# PE 17:0_20:4

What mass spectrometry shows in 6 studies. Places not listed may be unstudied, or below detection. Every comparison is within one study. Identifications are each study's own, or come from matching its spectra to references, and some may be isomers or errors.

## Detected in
• heart (Mus musculus); 2 studies
• SH-SY5Y cells (Homo sapiens); 1 study
• urine (Homo sapiens); 1 study
• liver (Mus musculus); 1 study
• kidney (Mus musculus); 1 study

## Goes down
• kidneys of male C57BL/6J mice | ischemia-reperfusion injury (45 days) vs uninjured, aged mice | 2.2× (n=3)
• kidneys of male C57BL/6J mice | aged (12 months) vs young (8 weeks), both after ischemia-reperfusion injury | 1.7× (n=3)